== Deoxynivalenol versus water on spikelets of a near-isogenic wheat line (Triticum aestivum) after 24 h ==

Flowering wheat ears of a near-isogenic line were treated on ten central spikelets with 1 mg deoxynivalenol (DON) or with water. DON is a Fusarium trichothecene that blocks eukaryotic translation. The line is one of four derived from a resistant and a susceptible parent and differing in the head blight resistance loci Fhb1 and Qfhs.ifa-5A. The treated section, with rachis, chaff and florets, was collected a day later for GC-MS profiling of primary metabolites.

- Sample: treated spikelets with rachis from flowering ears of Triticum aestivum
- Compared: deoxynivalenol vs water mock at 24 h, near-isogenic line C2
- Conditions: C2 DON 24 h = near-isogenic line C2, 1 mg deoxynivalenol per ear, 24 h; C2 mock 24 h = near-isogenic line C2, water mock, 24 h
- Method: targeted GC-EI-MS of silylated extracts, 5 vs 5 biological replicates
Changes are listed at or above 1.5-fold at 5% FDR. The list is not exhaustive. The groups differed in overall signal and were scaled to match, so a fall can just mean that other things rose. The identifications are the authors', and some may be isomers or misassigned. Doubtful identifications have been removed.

Of 45 compounds compared, 9 were higher and 1 lower in “C2 DON 24 h” than in “C2 mock 24 h”.

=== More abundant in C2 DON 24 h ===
Lysine: 3.2×, q=6e-05; Isoleucine: 3.1×, q=8e-06; Tyrosine: 2.1×, q=2e-05; Phenylalanine: 2×, q=1e-05; Putrescine: 1.9×, q=0.001; Valine: 1.8×, q=0.002; Proline: 1.7×, q=0.002; Shikimic acid: 1.6×, q=0.01; Quinic acid: 1.5×, q=0.02.

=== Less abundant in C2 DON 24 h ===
Glycine: 2.3×, q=0.02.

Lysine and isoleucine roughly triple, and tyrosine, phenylalanine, valine, proline and putrescine also rise. Shikimic and quinic acid are higher too. Glycine falls.